20-HDoHE

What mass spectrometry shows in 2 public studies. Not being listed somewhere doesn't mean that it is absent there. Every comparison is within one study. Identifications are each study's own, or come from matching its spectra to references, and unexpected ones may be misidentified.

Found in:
colon (Mus musculus) — 1 study
bronchoalveolar lavage fluid (Mus musculus) — 1 study
bronchoalveolar lavage fluid (Mus musculus with Influenza A virus) — 1 study

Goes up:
bronchoalveolar lavage fluid of C57BL/6 mice | influenza PR8 infection, 200 PFU (day 7) vs mock | 5.2x (n=10)
bronchoalveolar lavage fluid of C57BL/6 mice | influenza PR8 infection (19 days) vs mock (PBS, 19 days) | 7.4x (n=4)
bronchoalveolar lavage fluid of C57BL/6 mice | influenza PR8 infection (6 days) vs mock (PBS, 19 days) | 32x (n=4)
bronchoalveolar lavage fluid of C57BL/6 mice | influenza PR8 infection (9 days) vs mock (PBS, 19 days) | 34x (n=4)
bronchoalveolar lavage fluid of C57BL/6 mice | influenza PR8 infection (11 days) vs mock (PBS, 19 days) | 27x (n=4)
bronchoalveolar lavage fluid of C57BL/6 mice | influenza PR8 infection (13 days) vs mock (PBS, 19 days) | 13x (n=3)
bronchoalveolar lavage fluid of C57BL/6 mice | influenza PR8 infection (day 3) vs PBS mock | 3.6x (n=5)
bronchoalveolar lavage fluid of C57BL/6 mice | influenza PR8 infection (day 6) vs PBS mock | 12x (n=5)
bronchoalveolar lavage fluid of C57BL/6 mice | influenza PR8 infection (day 9) vs PBS mock | 25x (n=5)
bronchoalveolar lavage fluid of C57BL/6 mice | influenza PR8 infection (day 11) vs PBS mock (day 11) | 8.7x (n=5)
bronchoalveolar lavage fluid of C57BL/6 mice | influenza X31 day 7 vs mock (PBS, day 13) | 1.7x (n=4)
bronchoalveolar lavage fluid of C57BL/6 mice | influenza PR8 day 6 vs mock (PBS, day 13) | 1.9x (n=4)
bronchoalveolar lavage fluid of C57BL/6 mice | influenza PR8 day 9 vs mock (PBS, day 13) | 2.4x (n=4)